## N-Acetyllysine

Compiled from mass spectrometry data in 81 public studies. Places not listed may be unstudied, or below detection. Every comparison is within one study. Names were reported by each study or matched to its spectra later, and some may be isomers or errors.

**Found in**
feces (Mus musculus): 16 studies
feces (Homo sapiens): 6 studies
blood plasma (Homo sapiens): 4 studies
cecal contents (Mus musculus): 4 studies
urine (Homo sapiens): 3 studies
blood serum (Mus musculus): 3 studies
feces (Rattus norvegicus): 3 studies
blood serum (Homo sapiens): 2 studies
blood plasma (Mus musculus): 2 studies
colon (Mus musculus): 2 studies
cecal contents (Rattus norvegicus): 2 studies
cultured cells (Staphylococcus aureus): 2 studies
liver (Bos grunniens): 1 study
feces (Bos taurus): 1 study
rumen fluid (Bos taurus): 1 study
liver (Capra hircus): 1 study
rumen fluid (Capra hircus): 1 study
hemolymph (Drosophila melanogaster): 1 study
cecal contents (Gallus gallus): 1 study
feces (Gallus gallus): 1 study
colon (Homo sapiens): 1 study
colorectal tumor (Homo sapiens): 1 study
dried blood spot (Homo sapiens): 1 study
biliary organoids (Homo sapiens): 1 study
A2780/DDP cells (Homo sapiens): 1 study
SCC13 cells (Homo sapiens): 1 study
ascending aorta (Homo sapiens): 1 study
colorectum (Homo sapiens): 1 study
feces (Mus musculus with Romboutsia ilealis): 1 study
intestine (Mus musculus): 1 study
gut contents (Mus musculus): 1 study
colon contents (Mus musculus): 1 study
liver (Mus musculus): 1 study
bone marrow-derived macrophages (Mus musculus): 1 study
hepatopancreas (Penaeus vannamei): 1 study
hemolymph (Plagiodera versicolora): 1 study
blood plasma (Rattus norvegicus): 1 study
esophagus (Rattus norvegicus): 1 study
urine (Rattus norvegicus): 1 study
feces (Rhinolophus ferrumequinum): 1 study
cultured cells (Salmonella enterica): 1 study
cultured cells (Streptomyces virginiae): 1 study
blood serum (Sus scrofa): 1 study
cultured cells (microbial community): 1 study

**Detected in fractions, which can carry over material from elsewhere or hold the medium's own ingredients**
cultured cells, culture medium (Bacillus sp. HC-1): 1 study
cultured cells, culture medium (Gordonia sp. HAEJ-1): 1 study
gastric cancer organoids, culture medium (Homo sapiens): 1 study
cultured cells, culture medium (Leucobacter sp. HA-1 with Bacillus sp. HC-1): 1 study
cultured cells, culture medium (Leucobacter sp. HA-1 with Gordonia sp. HAEJ-1): 1 study

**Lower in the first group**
cisplatin-resistant human A2780/DDP ovarian cancer cells | cisplatin (10 µM, 24 h) vs control | 1.6x (n=3)
feces of adult C57BL/6J mice | DSS-induced colitis vs untreated control | 2.6x (n=8)